== Protein abundance in carpels of Arabidopsis thaliana flowers [1-563 of 15220] ==

Carpels, the female organs that hold the ovules, were dissected from stage 15 flowers of Arabidopsis thaliana Col-0 grown under continuous light. By this stage the flower has opened and the stigma has usually been pollinated. Proteins were measured by label-free mass spectrometry and ranked by estimated molar abundance.

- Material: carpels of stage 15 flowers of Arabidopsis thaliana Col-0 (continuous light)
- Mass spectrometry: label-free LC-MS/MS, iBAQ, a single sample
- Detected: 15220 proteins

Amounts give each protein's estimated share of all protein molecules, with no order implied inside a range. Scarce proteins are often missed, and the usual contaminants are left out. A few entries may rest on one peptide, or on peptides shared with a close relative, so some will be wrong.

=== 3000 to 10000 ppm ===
- A1
- APX1 – L-ascorbate peroxidase 1, cytosolic
- At1g07660 – Histone H4
- At2g28790 – Pathogenesis-related thaumatin superfamily protein
- BGLU18 – Beta-D-glucopyranosyl abscisate beta-glucosidase
- CYP18-4 – Peptidyl-prolyl cis-trans isomerase CYP18-4
- FLR1 – Leucine-rich repeat protein FLOR 1
- MLP423 – MLP-like protein 423
- rbcL – Ribulose bisphosphate carboxylase large chain
- RPL23AB – Large ribosomal subunit protein uL23y
- RPL30C – Large ribosomal subunit protein eL30x
- RPL5A – Large ribosomal subunit protein uL18z
- RPL6B – Large ribosomal subunit protein eL6y
- RPL9B – Large ribosomal subunit protein uL6z/uL6y
- RPS13B – Small ribosomal subunit protein uS15y
- RPS17B – Small ribosomal subunit protein eS17y
- RPS24B – Small ribosomal subunit protein eS24y
- RPS8A – Small ribosomal subunit protein eS8z
- RPSaA – Small ribosomal subunit protein uS2z
- TUBA4
- TUBB3
- VSP1 – Vegetative storage protein 1

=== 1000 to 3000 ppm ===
- AAC1 – ADP,ATP carrier protein 1, mitochondrial
- ACT7 – Actin-7
- ADK1 – Adenosine kinase 1
- AGP31 – Non-classical arabinogalactan protein 31
- ARP1 – Large ribosomal subunit protein uL3z
- ARPN – Basic blue protein
- At1g30230 – Elongation factor 1-delta 1
- At1g52740 – Probable histone H2A variant 3
- At1g53240 – Malate dehydrogenase 1, mitochondrial
- At1g57720 – Probable elongation factor 1-gamma 2
- At2g07698 – ATP synthase subunit alpha, mitochondrial
- At3g07230 – Wound-induced basic protein
- At3g08030 – Uncharacterized protein At3g08030
- At3g62290 – AT3G62290 protein
- At4g10480 – Nascent polypeptide-associated complex subunit alpha-like protein 4
- At4g23670 – Bet v I/Major latex protein domain-containing protein
- At5g07030 – Peptidase A1 domain-containing protein
- At5g08690 – ATP synthase subunit beta-2, mitochondrial
- At5g11200 – RNA helicase
- At5g19510 – Elongation factor 1-beta 2
- At5g22580 – Stress-response A/B barrel domain-containing protein At5g22580
- At5g48480 – Uncharacterized protein At5g48480
- atpA – ATP synthase subunit alpha, chloroplastic
- atpB – ATP synthase subunit beta, chloroplastic
- BIP2 – Heat shock 70 kDa protein BIP2
- CAD9 – Probable cinnamyl alcohol dehydrogenase 9
- CICDH – Cytosolic isocitrate dehydrogenase [NADP]
- CPN10 – 10 kDa chaperonin, mitochondrial
- CSD1 – Superoxide dismutase [Cu-Zn] 1
- CTIMC – Triosephosphate isomerase, cytosolic
- CYP18-3 – Peptidyl-prolyl cis-trans isomerase CYP18-3
- CYP19-1 – Peptidyl-prolyl cis-trans isomerase CYP19-1
- DHAR1 – Glutathione S-transferase DHAR1, mitochondrial
- DRT112 – Plastocyanin major isoform, chloroplastic
- ELF5A-2 – Eukaryotic translation initiation factor 5A-2
- ENO2 – Bifunctional enolase 2/transcriptional activator
- ENODL15 – Early nodulin-like protein 15
- F-ATMBP – Myrosinase-binding protein 2
- FBA8 – Fructose-bisphosphate aldolase 8, cytosolic
- FKBP12 – Peptidyl-prolyl cis-trans isomerase FKBP12
- FLA8 – Fasciclin-like arabinogalactan protein 8
- GAPC1 – Glyceraldehyde-3-phosphate dehydrogenase GAPC1, cytosolic
- GILT – Gamma-interferon-responsive lysosomal thiol protein
- GRXC2 – Glutaredoxin-C2
- H2B – Histone H2B.6
- HIRD11 – Dehydrin HIRD11
- HSP70-1 – Heat shock 70 kDa protein 1
- HSP90-2 – Heat shock protein 90-2
- HTR2 – Histone H3.1
- JAL35 – Jacalin-related lectin 35
- LHCB1.1
- LHCB5 – Chlorophyll a-b binding protein CP26, chloroplastic
- LOS1 – Elongation factor 2
- LOX2 – Lipoxygenase 2, chloroplastic
- LTP1 – Non-specific lipid-transfer protein 1
- LTP3 – Non-specific lipid-transfer protein 3
- LTP4 – Non-specific lipid-transfer protein 4
- MDH1 – Malate dehydrogenase 1, cytoplasmic
- METK3 – S-adenosylmethionine synthase 3
- METK4 – S-adenosylmethionine synthase 4
- MLP28 – MLP-like protein 28
- MS1 – 5-methyltetrahydropteroyltriglutamate--homocysteine methyltransferase 1
- NDK1 – Nucleoside diphosphate kinase 1
- PDF2.2 – Defensin-like protein 2
- PDF2.3 – Defensin-like protein 1
- PDIL2-1 – Protein disulfide-isomerase like 2-1
- PGL5 – Probable 6-phosphogluconolactonase 5
- PRXIIB – Peroxiredoxin-2B
- psaC – Photosystem I iron-sulfur center
- psbA – Photosystem II protein D1
- psbB – Photosystem II CP47 reaction center protein
- psbC – Photosystem II CP43 reaction center protein
- psbD – Photosystem II D2 protein
- psbH – Photosystem II reaction center protein H
- PSBO1 – Oxygen-evolving enhancer protein 1-1, chloroplastic
- PSBP1 – Oxygen-evolving enhancer protein 2-1, chloroplastic
- RACK1A – Small ribosomal subunit protein RACK1z
- RAN1 – GTP-binding nuclear protein Ran-1
- RBCS-1A – Ribulose bisphosphate carboxylase small subunit 1A, chloroplastic
- RBCS-2B – Ribulose bisphosphate carboxylase small subunit 2B, chloroplastic
- RBG7 – Glycine-rich RNA-binding protein 7
- RCA – Ribulose bisphosphate carboxylase/oxygenase activase, chloroplastic
- RPL10C – Large ribosomal subunit protein uL16x
- RPL11B – Large ribosomal subunit protein uL5y/uL5x/uL5w
- RPL13AA – Large ribosomal subunit protein uL13z
- RPL13B – Large ribosomal subunit protein eL13z
- RPL14B – Large ribosomal subunit protein eL14y
- RPL15A – Large ribosomal subunit protein eL15z
- RPL17B – Large ribosomal subunit protein uL22y
- RPL18AB – Large ribosomal subunit protein eL20y
- RPL18C – Large ribosomal subunit protein eL18x
- RPL21A – Large ribosomal subunit protein eL21z/eL21y
- RPL23A – Large ribosomal subunit protein uL14x/uL14z/uL14y
- RPL26A – Large ribosomal subunit protein uL24z
- RPL27AB – Large ribosomal subunit protein uL15y
- RPL27B – Large ribosomal subunit protein eL27y
- RPL28A – Large ribosomal subunit protein eL28z
- RPL30B – Large ribosomal subunit protein eL30y
- RPL32A – Large ribosomal subunit protein eL32z
- RPL35A – Large ribosomal subunit protein uL29z
- RPL36C – Large ribosomal subunit protein eL36x
- RPL37AC – Large ribosomal subunit protein eL43y
- RPL38A – Large ribosomal subunit protein eL38z/eL38y
- RPL4D – Large ribosomal subunit protein uL4y
- RPL7AB – Large ribosomal subunit protein eL8y
- RPL7B – Large ribosomal subunit protein uL30y
- RPL8C – Large ribosomal subunit protein uL2x
- RPP0B – Large ribosomal subunit protein uL10y
- RPP2A – Large ribosomal subunit protein P2z
- RPP2C – Large ribosomal subunit protein P2x
- RPP3B – Large ribosomal subunit protein P3y
- RPS10C – Small ribosomal subunit protein eS10x
- RPS11A – Small ribosomal subunit protein uS17z
- RPS14A – Small ribosomal subunit protein uS11z
- RPS14C – Small ribosomal subunit protein uS11x
- RPS15AA – Small ribosomal subunit protein uS8z/uS8w
- RPS16A – Small ribosomal subunit protein uS9z
- RPS18A – Small ribosomal subunit protein uS13z/uS13y/uS13x
- RPS20A – Small ribosomal subunit protein uS10z/uS10x
- RPS23B – Small ribosomal subunit protein uS12y
- RPS24A – Small ribosomal subunit protein eS24z
- RPS25B – Small ribosomal subunit protein eS25y
- RPS26B – Small ribosomal subunit protein eS26z
- RPS27AB – Ubiquitin-ribosomal protein eS31y fusion protein
- RPS28A – Small ribosomal subunit protein eS28z/eS28y
- RPS28C – Small ribosomal subunit protein eS28x
- RPS2C – Small ribosomal subunit protein uS5x
- RPS30A – Small ribosomal subunit protein eS30z/eS30y/eS30x
- RPS3AB – Small ribosomal subunit protein eS1y
- RPS3B – Small ribosomal subunit protein uS3y
- RPS4B – Small ribosomal subunit protein eS4y
- RPS5A – Small ribosomal subunit protein uS7z
- RPS6B – Small ribosomal subunit protein eS6y
- RPS7C – Small ribosomal subunit protein eS7x
- RPS9B – Small ribosomal subunit protein uS4z
- RUB1 – Ubiquitin-NEDD8-like protein RUB1
- SAHH1 – Adenosylhomocysteinase 1
- TCTP1 – Translationally-controlled tumor protein 1
- TGG1 – Myrosinase 1
- TGG2 – Myrosinase 2
- TIP1-1 – Aquaporin TIP1-1
- TIP1-2 – Aquaporin TIP1-2
- UBC10 – Ubiquitin-conjugating enzyme E2 10
- VDAC1 – Mitochondrial outer membrane protein porin 1
- VDAC3 – Mitochondrial outer membrane protein porin 3
- VSP2 – Vegetative storage protein 2

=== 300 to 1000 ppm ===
- ACBP6 – Acyl-CoA-binding domain-containing protein 6
- ACCT2 – Acetyl-CoA acetyltransferase 2
- ACLB-2 – ATP-citrate synthase beta chain protein 2
- ACO2 – 1-aminocyclopropane-1-carboxylate oxidase 2
- ACO3 – Aconitate hydratase 3, mitochondrial
- ACT1
- ACT2 – Actin-2
- ADF3 – Actin-depolymerizing factor 3
- ADH2 – Alcohol dehydrogenase class-3
- AED3 – Aspartyl protease AED3
- AGO4 – Protein argonaute 4
- AGO9 – Protein argonaute 9
- AHA1 – ATPase 1, plasma membrane-type
- AIR12 – Auxin-induced in root cultures protein 12
- AKR2B – Ankyrin repeat domain-containing protein 2B
- ALDH11A3 – NADP-dependent glyceraldehyde-3-phosphate dehydrogenase
- ALDH3F1 – Aldehyde dehydrogenase family 3 member F1
- AOC4 – Allene oxide cyclase 4, chloroplastic
- APA1 – Aspartic proteinase A1
- APX3 – L-ascorbate peroxidase 3
- ASP1 – Aspartate aminotransferase, mitochondrial
- At1g04170 – protein-synthesizing GTPase
- At1g09310 – T31J12.3 protein
- At1g13930 – Nodulin-related protein 2
- At1g15320 – Seed dormancy control protein
- At1g24360 – 3-oxoacyl-[acyl-carrier-protein] reductase, chloroplastic
- AT1G29250
- At1g29670 – GDSL esterase/lipase At1g29670
- At1g32060 – Phosphoribulokinase, chloroplastic
- At1g51060 – Probable histone H2A.1
- At1g53070 – Lectin-like protein At1g53070
- At1g54020 – GDSL esterase/lipase At1g54020
- At1g54690 – Probable histone H2AXb
- At1g56580 – (thale cress) hypothetical protein
- At1g57777 – ECA1 gametogenesis family protein (DUF784)
- At1g73230 – Nascent polypeptide-associated complex subunit beta
- At2g20360 – NADH dehydrogenase [ubiquinone] 1 alpha subcomplex subunit 9, mitochondrial
- At2g20420 – Succinate--CoA ligase [ADP-forming] subunit beta, mitochondrial
- At2g20490 – H/ACA ribonucleoprotein complex subunit 3-like protein
- At2g21160 – Translocon-associated protein subunit alpha
- At2g30620 – Histone H1.2
- At2g31390 – Probable fructokinase-1
- At2g34810 – Berberine bridge enzyme-like 16
- At2g35605 – (thale cress) hypothetical protein
- At2g36580 – Pyruvate kinase
- At2g40660 – Nucleic acid-binding, OB-fold-like protein
- At2g43610 – Endochitinase At2g43610
- At2g47710 – Adenine nucleotide alpha hydrolases-like superfamily protein
- At3g11710 – Lysine--tRNA ligase, cytoplasmic
- At3g12390 – Nascent polypeptide-associated complex subunit alpha-like protein 1
- At3g14040 – AT3G14040 protein
- At3g17020 – AT3g17020/K14A17_14
- At3g20670 – Probable histone H2A.2
- At3g20820 – Leucine-rich repeat-containing N-terminal plant-type domain-containing protein
- AT3G44100
- At3g47070 – Uncharacterized protein At3g47070
- At3g47520 – Malate dehydrogenase, chloroplastic
- At3g52300 – ATP synthase subunit d, mitochondrial
- AT3G53990
- At3g54400 – Peptidase A1 domain-containing protein
- At3g55800 – Sedoheptulose-1,7-bisphosphatase, chloroplastic
- At3g58610 – Ketol-acid reductoisomerase, chloroplastic
- At4g12890 – At4g12890
- At4g23680 – Bet v I/Major latex protein domain-containing protein
- At4g24830 – Argininosuccinate synthase, chloroplastic
- At4g28440 – Uncharacterized protein At4g28440
- At4g30010 – AT4g30010/F6G3_40
- At4g31340 – Uncharacterized protein At4g31340
- At4g31480 – Coatomer subunit beta-1
- At4g34450 – Coatomer subunit gamma
- At5g02240 – Uncharacterized protein At5g02240
- At5g07560 – (thale cress) hypothetical protein
- AT5G08060
- At5g08300 – Succinate--CoA ligase [ADP-forming] subunit alpha-1, mitochondrial
- At5g08530 – NADH dehydrogenase [ubiquinone] flavoprotein 1, mitochondrial
- At5g13850 – Nascent polypeptide-associated complex subunit alpha-like protein 3
- AT5G14030
- At5g19440 – NAD-dependent epimerase/dehydratase domain-containing protein
- At5g20950 – Beta-D-glucan exohydrolase-like protein
- At5g28840 – GDP-mannose 3,5-epimerase
- At5g47030 – ATP synthase subunit delta', mitochondrial
- At5g52840 – Probable NADH dehydrogenase [ubiquinone] 1 alpha subcomplex subunit 5, mitochondrial
- ATJ3 – Chaperone protein dnaJ 3
- ATOZI1
- ATPC – ATP synthase subunit gamma, mitochondrial
- ATTI3 – Defensin-like protein 194
- ATTI6 – Defensin-like protein 197
- AVP1 – Pyrophosphate-energized vacuolar membrane proton pump 1
- BAG7 – BAG family molecular chaperone regulator 7
- BAM5 – Beta-amylase 5
- BAS1 – 2-Cys peroxiredoxin BAS1, chloroplastic
- BCB – Blue copper protein
- BGLU23 – Beta-glucosidase 23
- BTF3 – Basic transcription factor 3
- BTR1 – Protein BTR1
- BXL3 – Beta-D-xylosidase 3
- CAC2 – Biotin carboxylase, chloroplastic
- CAM6 – Calmodulin-6
- CAT2 – Catalase-2
- CAT3 – Catalase-3
- CBR1 – NADH--cytochrome b5 reductase 1
- CBSX3 – CBS domain-containing protein CBSX3, mitochondrial
- CCT1 – T-complex protein 1 subunit alpha
- CCT2 – T-complex protein 1 subunit beta
- CCT3 – T-complex protein 1 subunit gamma
- CCT4 – T-complex protein 1 subunit delta
- CCT6B – T-complex protein 1 subunit zeta 2
- CCT7 – T-complex protein 1 subunit eta
- CCT8 – T-complex protein 1 subunit theta
- CDC48A – Cell division control protein 48 homolog A
- CHC2 – Clathrin heavy chain 2
- CHI1 – Chalcone--flavanone isomerase 1
- CHLP – Geranylgeranyl diphosphate reductase, chloroplastic
- CHS – Chalcone synthase
- CLC2 – Clathrin light chain 2
- CLPC1 – Chaperone protein ClpC1, chloroplastic
- CML13 – Probable calcium-binding protein CML13
- CML27 – Probable calcium-binding protein CML27
- CNX1 – Calnexin homolog 1
- COX6B-1 – Cytochrome c oxidase subunit 6b-1
- CP31A – 31 kDa ribonucleoprotein, chloroplastic
- CPN20 – 20 kDa chaperonin, chloroplastic
- CPN60 – Chaperonin CPN60, mitochondrial
- CPN60A1 – Chaperonin 60 subunit alpha 1, chloroplastic
- CPN60B1 – Chaperonin 60 subunit beta 1, chloroplastic
- CRT1 – Calreticulin-1
- CRT2 – Calreticulin-2
- CSD2 – Superoxide dismutase [Cu-Zn] 2, chloroplastic
- CSD3 – Superoxide dismutase [Cu-Zn] 3
- CSP4 – Cold shock domain-containing protein 4
- CYP20-1 – Peptidyl-prolyl cis-trans isomerase CYP20-1
- CYP20-3 – Peptidyl-prolyl cis-trans isomerase CYP20-3, chloroplastic
- CYS6 – Cysteine proteinase inhibitor 6
- CYTB5-D – Cytochrome B5 isoform D
- CYTB5-E – Cytochrome b5 isoform E
- CYTC-1 – Cytochrome c-1
- DAP – LL-diaminopimelate aminotransferase, chloroplastic
- DCR – BAHD acyltransferase DCR
- DGR2 – Protein DUF642 L-GALACTONO-1,4-LACTONE-RESPONSIVE GENE 2
- DIM – Delta(24)-sterol reductase
- DIR20 – Dirigent protein 20
- DIR6 – Dirigent protein 6
- DJ1A – Protein DJ-1 homolog A
- DTC – Mitochondrial dicarboxylate/tricarboxylate transporter DTC
- E1 ALPHA – Pyruvate dehydrogenase E1 component subunit alpha-1, mitochondrial
- EBP1 – ERBB-3 BINDING PROTEIN 1
- ECR – Very-long-chain enoyl-CoA reductase
- EIF4A1 – Eukaryotic initiation factor 4A-1
- ENODL14 – Early nodulin-like protein 14
- EXPA1 – Expansin-A1
- F3H – Naringenin,2-oxoglutarate 3-dioxygenase
- FBA2 – Fructose-bisphosphate aldolase 2, chloroplastic
- FER3 – Ferritin-3, chloroplastic
- FIB1 – rRNA 2'-O-methyltransferase fibrillarin 1
- FKBP15-1 – Peptidyl-prolyl cis-trans isomerase FKBP15-1
- FKBP62 – Peptidyl-prolyl cis-trans isomerase FKBP62
- FLA1 – Fasciclin-like arabinogalactan protein 1
- FLA7 – Fasciclin-like arabinogalactan protein 7
- FOLD2 – Bifunctional protein FolD 2
- GAD2 – Glutamate decarboxylase 2
- GAMMACA2 – Gamma carbonic anhydrase 2, mitochondrial
- GAPA1 – Glyceraldehyde-3-phosphate dehydrogenase GAPA1, chloroplastic
- GAPB – Glyceraldehyde-3-phosphate dehydrogenase GAPB, chloroplastic
- GDCST – Aminomethyltransferase, mitochondrial
- GDI2 – Guanosine nucleotide diphosphate dissociation inhibitor 2
- GER3 – Germin-like protein subfamily 3 member 3
- GGAT1 – Glutamate--glyoxylate aminotransferase 1
- GLDP1 – Glycine dehydrogenase (decarboxylating) 1, mitochondrial
- GLN1-2 – Glutamine synthetase cytosolic isozyme 1-2
- GLN1-3 – Glutamine synthetase cytosolic isozyme 1-3
- GLN2 – Glutamine synthetase, chloroplastic/mitochondrial
- GLP1 – Germin-like protein subfamily 3 member 1
- GLP4 – Germin-like protein subfamily 2 member 1
- GLP8 – Germin-like protein subfamily 2 member 3
- GLX1 – Lactoylglutathione lyase GLX1
- GRF10 – 14-3-3-like protein GF14 epsilon
- GRF4 – 14-3-3-like protein GF14 phi
- GRXC4 – Glutaredoxin-C4
- GSA2 – Glutamate-1-semialdehyde 2,1-aminomutase 2, chloroplastic
- GSTF9 – Glutathione S-transferase F9
- HDT3 – Histone deacetylase HDT3
- HINT1 – Adenylylsulfatase HINT1
- HMGA – HMG-Y-related protein A
- HSBP – Heat shock factor-binding protein
- HSP70-10 – Heat shock 70 kDa protein 10, mitochondrial
- HSP70-14 – Heat shock 70 kDa protein 14
- HSP70-2 – Heat shock 70 kDa protein 2
- HSP70-3 – Heat shock 70 kDa protein 3
- HSP70-6 – Heat shock 70 kDa protein 6, chloroplastic
- HSP70-9 – Heat shock 70 kDa protein 9, mitochondrial
- HSP90-5 – Heat shock protein 90-5, chloroplastic
- HSP90-7 – Endoplasmin homolog
- HTH – Protein HOTHEAD
- IDH1 – Isocitrate dehydrogenase [NAD] regulatory subunit 1, mitochondrial
- JAL23 – Jacalin-related lectin 23
- KAB1 – Probable voltage-gated potassium channel subunit beta
- KAS1 – 3-oxoacyl-[acyl-carrier-protein] synthase I, chloroplastic
- KAT5 – 3-ketoacyl-CoA thiolase 5, peroxisomal
- KTI2 – Kunitz trypsin inhibitor 2
- LACS1 – Long chain acyl-CoA synthetase 1
- LACS4 – Long chain acyl-CoA synthetase 4
- LAP1 – Leucine aminopeptidase 1
- LFNR1 – Ferredoxin--NADP reductase, leaf isozyme 1, chloroplastic
- LHCA3 – Photosystem I chlorophyll a/b-binding protein 3-1, chloroplastic
- LHCB4.2 – Chlorophyll a-b binding protein CP29.2, chloroplastic
- LHCB6
- LOX1 – Linoleate 9S-lipoxygenase 1
- LPD1 – Dihydrolipoyl dehydrogenase 1, mitochondrial
- LRX4 – Leucine-rich repeat extensin-like protein 4
- LTL1 – GDSL esterase/lipase LTL1
- LTP6 – Non-specific lipid-transfer protein 6
- LTPG1 – Non-specific lipid transfer protein GPI-anchored 1
- LTPG6 – Non-specific lipid transfer protein GPI-anchored 6
- LYM1 – LysM domain-containing GPI-anchored protein 1
- MBP1 – Myrosinase-binding protein 1
- MDAR1 – Monodehydroascorbate reductase 1, peroxisomal
- MLP328 – MLP-like protein 328
- MPPalpha1 – Probable mitochondrial-processing peptidase subunit alpha-1, mitochondrial
- MPPbeta – Probable mitochondrial-processing peptidase subunit beta, mitochondrial
- MPT3 – Mitochondrial phosphate carrier protein 3, mitochondrial
- MSD1 – Superoxide dismutase [Mn] 1, mitochondrial
- MTHFR1 – Methylenetetrahydrofolate reductase (NADH) 1
- NAP1;2 – Nucleosome assembly protein 1;2
- NIT1 – Nitrilase 1
- NOP5-2 – Probable nucleolar protein 5-2
- NOP56
- NRP1 – NAP1-related protein 1
- NTR2 – Thioredoxin reductase 2
- OASA1 – Cysteine synthase 1
- OMT1 – Flavone 3'-O-methyltransferase 1
- OST48 – Dolichyl-diphosphooligosaccharide--protein glycosyltransferase 48 kDa subunit
- P23-1 – Co-chaperone protein p23-1
- PAB1 – Proteasome subunit alpha type-2-A
- PAB2 – Polyadenylate-binding protein 2
- PAC1 – Proteasome subunit alpha type-4-A
- PAD1 – Proteasome subunit alpha type-7-A
- PAE1 – Proteasome subunit alpha type-5-A
- PAG1 – Proteasome subunit alpha type-3
- PBA1 – Proteasome subunit beta type-6
- PBD2 – Proteasome subunit beta type-2-B
- PBF1 – Proteasome subunit beta type-1
- PBG1 – Proteasome subunit beta type-4
- PCNA – Proliferating cellular nuclear antigen 1
- PDCB1 – PLASMODESMATA CALLOSE-BINDING PROTEIN 1
- PDCB2 – PLASMODESMATA CALLOSE-BINDING PROTEIN 2
- PDH-E1 ALPHA – Pyruvate dehydrogenase E1 component subunit alpha-3, chloroplastic
- PDH2 – Pyruvate dehydrogenase E1 component subunit beta-1, mitochondrial
- PDIL1-1 – Protein disulfide isomerase-like 1-1
- PDIL1-2 – Protein disulfide isomerase-like 1-2
- PDIL1-4 – Protein disulfide isomerase-like 1-4
- PDX13 – Pyridoxal 5'-phosphate synthase subunit PDX1.3
- PED1 – 3-ketoacyl-CoA thiolase 2, peroxisomal
- PER12 – Peroxidase 12
- PER39 – Peroxidase 39
- petA – Cytochrome f
- petC – Cytochrome b6-f complex iron-sulfur subunit, chloroplastic
- PGD2 – 6-phosphogluconate dehydrogenase, decarboxylating 2
- PGDH1 – D-3-phosphoglycerate dehydrogenase 1, chloroplastic
- PGK1 – Phosphoglycerate kinase 1, chloroplastic
- PGK3 – Phosphoglycerate kinase 3, cytosolic
- PGM2 – Probable 2,3-bisphosphoglycerate-independent phosphoglycerate mutase 2
- PHB3 – Prohibitin-3, mitochondrial
- PIP1-2 – Aquaporin PIP1-2
- PIP1-3 – Aquaporin PIP1-3
- PIP2-7 – Aquaporin PIP2-7
- PKP1 – Plastidial pyruvate kinase 1, chloroplastic
- PKP2 – Plastidial pyruvate kinase 2
- PLAT1 – PLAT domain-containing protein 1
- PLAT2 – PLAT domain-containing protein 2
- PLDALPHA1 – Phospholipase D alpha 1
- PP2A4 – Serine/threonine-protein phosphatase PP2A-4 catalytic subunit
- PPA2 – Soluble inorganic pyrophosphatase 2
- PPA6 – Soluble inorganic pyrophosphatase 6, chloroplastic
- PRF1 – Profilin-1
- PRF2 – Profilin-2
- PRXIIE – Peroxiredoxin-2E, chloroplastic
- PRXIIF – Peroxiredoxin-2F, mitochondrial
- psaA – Photosystem I P700 chlorophyll a apoprotein A1
- psaB – Photosystem I P700 chlorophyll a apoprotein A2
- psaD1 – Photosystem I reaction center subunit II-1, chloroplastic
- PSAF – Photosystem I reaction center subunit III, chloroplastic
- PSAL – Photosystem I reaction center subunit XI, chloroplastic
- PSAT1 – Phosphoserine aminotransferase 1, chloroplastic
- psbE – Cytochrome b559 subunit alpha
- psbF – Cytochrome b559 subunit beta
- PSBQ1 – Oxygen-evolving enhancer protein 3-1, chloroplastic
- PSBQ2 – Oxygen-evolving enhancer protein 3-2, chloroplastic
- PSBS – Photosystem II 22 kDa protein, chloroplastic
- RACK1C – Small ribosomal subunit protein RACK1x
- RBG2 – Glycine-rich RNA-binding protein 2, mitochondrial
- RBP45B – Polyadenylate-binding protein RBP45B
- RBP45C – Polyadenylate-binding protein RBP45C
- RD21A – Cysteine proteinase RD21A
- RGP1 – UDP-arabinopyranose mutase 1
- RGP2 – UDP-arabinopyranose mutase 2
- RHM1 – Trifunctional UDP-glucose 4,6-dehydratase/UDP-4-keto-6-deoxy-D-glucose 3,5-epimerase/UDP-4-keto-L-rhamnose-reductase RHM1
- RIDA – Reactive Intermediate Deaminase A, chloroplastic
- RPL1 – Large ribosomal subunit protein uL1c
- RPL10AA – Large ribosomal subunit protein uL1z
- RPL12B – Large ribosomal subunit protein uL11y
- RPL13AB – Large ribosomal subunit protein uL13y
- RPL13D – Large ribosomal subunit protein eL13x
- rpl14 – Large ribosomal subunit protein uL14c
- rpl16 – Large ribosomal subunit protein uL16c
- RPL19C – Large ribosomal subunit protein eL19y
- rpl2-A – Large ribosomal subunit protein uL2cz/uL2cy
- RPL22B – Large ribosomal subunit protein eL22z
- RPL27C – Large ribosomal subunit protein eL27x
- RPL28C – Large ribosomal subunit protein eL28y
- RPL32B – Large ribosomal subunit protein eL32y
- RPL34A – Large ribosomal subunit protein eL34z
- RPL34B – Large ribosomal subunit protein eL34y
- RPL34C – Large ribosomal subunit protein eL34x
- RPL35B – Large ribosomal subunit protein uL29y
- RPL36A – Large ribosomal subunit protein eL36z
- RPL37C – Large ribosomal subunit protein eL37x
- RPL4A – Large ribosomal subunit protein uL4z
- RPL5B – Large ribosomal subunit protein uL18y
- RPL6 – Large ribosomal subunit protein uL6c
- RPL6A – Large ribosomal subunit protein eL6z
- RPL7C – Large ribosomal subunit protein uL30x
- RPL8A – Large ribosomal subunit protein uL2z
- RPN11 – 26S proteasome non-ATPase regulatory subunit 14 homolog
- RPN2 – Dolichyl-diphosphooligosaccharide--protein glycosyltransferase subunit 2
- RPN2A – 26S proteasome non-ATPase regulatory subunit 1 homolog A
- RPS10B – Small ribosomal subunit protein eS10y
- RPS11C – Small ribosomal subunit protein uS17x
- RPS15A – Small ribosomal subunit protein uS19u
- RPS19A – Small ribosomal subunit protein eS19z
- RPS20B – Small ribosomal subunit protein uS10y
- RPS25E – Small ribosomal subunit protein eS25w
- RPS27B – Small ribosomal subunit protein eS27y
- RPS27D – Small ribosomal subunit protein eS27w
- RPS2B – Small ribosomal subunit protein uS5y/uS5u/uS5v
- rps3 – Small ribosomal subunit protein uS3c
- RPS3A – Small ribosomal subunit protein uS3z
- rps4 – Small ribosomal subunit protein uS4c
- RPS7A – Small ribosomal subunit protein eS7z
- RPT1A – 26S proteasome regulatory subunit 7 homolog A
- RPT2A – 26S proteasome regulatory subunit 4 homolog A
- RPT3 – 26S proteasome regulatory subunit 6B homolog
- RPT6A – 26S proteasome regulatory subunit 8 homolog A
- RTNLB1 – Reticulon-like protein B1
- RTNLB2 – Reticulon-like protein B2
- SAM1 – S-adenosylmethionine synthase 1
- SAM2 – S-adenosylmethionine synthase 2
- SAR1A – Small COPII coat GTPase SAR1A
- SBT1.3 – Subtilisin-like protease SBT1.3
- SBT1.6 – Subtilisin-like protease SBT1.6
- SBT1.7 – Subtilisin-like protease SBT1.7
- SBT1.8 – Subtilisin-like protease SBT1.8
- SDF2 – Stromal cell-derived factor 2-like protein
- SDH1-1 – Succinate dehydrogenase [ubiquinone] flavoprotein subunit 1, mitochondrial
- SDRA – Short-chain dehydrogenase/reductase SDRA
- SHM1 – Serine hydroxymethyltransferase 1, mitochondrial
- SHM4 – Serine hydroxymethyltransferase 4
- SIR – Assimilatory sulfite reductase (ferredoxin), chloroplastic
- SMD1B – Small nuclear ribonucleoprotein SmD1b
- SPDSYN1 – Spermidine synthase 1
- SPR1 – Protein SPIRAL1
- SR34 – Serine/arginine-rich-splicing factor SR34
- SSU1 – 3-isopropylmalate dehydratase small subunit 1
- SUMO1 – Small ubiquitin-related modifier 1
- SYNC1 – Asparagine--tRNA ligase, cytoplasmic 1
- THI1 – Thiamine thiazole synthase, chloroplastic
- TIF3B1 – Eukaryotic translation initiation factor 3 subunit B
- TIF3F1 – Eukaryotic translation initiation factor 3 subunit F
- TIF3I1 – Eukaryotic translation initiation factor 3 subunit I
- TIF3K1 – Eukaryotic translation initiation factor 3 subunit K
- TIM – Triosephosphate isomerase, chloroplastic
- TKL-1 – Transketolase-1, chloroplastic
- TRX3 – Thioredoxin H3
- TRXM2 – Thioredoxin M2, chloroplastic
- TSN1 – Ribonuclease TUDOR 1
- TUBA3
- TUBB4 – Tubulin beta-4 chain
- TUBB5 – Tubulin beta-5 chain
- TUBB6 – Tubulin beta-6 chain
- TUFA – Elongation factor Tu, chloroplastic
- UBP1C – Oligouridylate-binding protein 1C
- UEV1C – Ubiquitin-conjugating enzyme E2 variant 1C
- UGD2 – UDP-glucose 6-dehydrogenase 2
- UGP1 – UTP--glucose-1-phosphate uridylyltransferase 1
- UGT78D1 – Flavonol-3-O-rhamnosyltransferase
- UXS3 – UDP-glucuronic acid decarboxylase 3
- VDAC2 – Mitochondrial outer membrane protein porin 2
- VHA-A – V-type proton ATPase catalytic subunit A
- VHA-B1 – V-type proton ATPase subunit B1
- VHA-c3
- VHA-E1 – V-type proton ATPase subunit E1
- XTH4 – Xyloglucan endotransglucosylase/hydrolase protein 4
- XYL1 – Alpha-xylosidase 1
- XYLA – Xylose isomerase
- YchF1 – Obg-like ATPase 1
- YMF19 – ATP synthase protein YMF19

Ribosomal proteins and core histones make up much of the top of the list, consistent with an organ that is still growing after pollination. Vegetative storage protein VSP1 ranks first, and non-specific lipid-transfer proteins and a defensin-like protein are also prominent.